SM 36:2;O2

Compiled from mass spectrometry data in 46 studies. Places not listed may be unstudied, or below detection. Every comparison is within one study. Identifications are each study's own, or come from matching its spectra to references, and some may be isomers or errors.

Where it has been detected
blood plasma (Homo sapiens) — 7 studies
blood serum (Homo sapiens) — 6 studies
blood serum (Mus musculus) — 3 studies
heart (Mus musculus) — 3 studies
liver (Mus musculus) — 2 studies
wing (Bombyx mori) — 1 study
lung (Canis lupus familiaris) — 1 study
lung (Canis lupus familiaris with Toxocara canis) — 1 study
peripheral blood mononuclear cells (Homo sapiens) — 1 study
Huh7 cells (Homo sapiens) — 1 study
skeletal muscle (Homo sapiens) — 1 study
heart left ventricle (Homo sapiens) — 1 study
colorectal tumor (Homo sapiens) — 1 study
neuroblastoma PDX-derived organoid cells (Homo sapiens) — 1 study
HCT116 cells (Homo sapiens) — 1 study
tear fluid (Homo sapiens) — 1 study
urine (Homo sapiens) — 1 study
N/TERT-1 cells (Homo sapiens) — 1 study
breast milk (Homo sapiens) — 1 study
SH-SY5Y cells (Homo sapiens) — 1 study
blood plasma (Homo sapiens with Plasmodium falciparum) — 1 study
OVCAR-8 cells (Homo sapiens) — 1 study
786-O cells (Homo sapiens) — 1 study
corpus callosum (Homo sapiens) — 1 study
breast cancer cell lines (Homo sapiens) — 1 study
spleen B cells (Mus musculus) — 1 study
C2C12 cells (Mus musculus) — 1 study
stomach (Mus musculus) — 1 study
brown adipose tissue (Mus musculus) — 1 study
blood plasma (Mus musculus) — 1 study
cerebral cortex (Mus musculus) — 1 study
skeletal muscle satellite cells (Ovis aries) — 1 study

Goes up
cultured skeletal muscle satellite cells isolated from longissimus dorsi of 1-day-old Hu sheep | insulin adipogenic induction vs uninduced | 2.1x (n=6)
human tear fluid collected on Schirmer strips | dry eye disease vs healthy | 2.1x (n=3)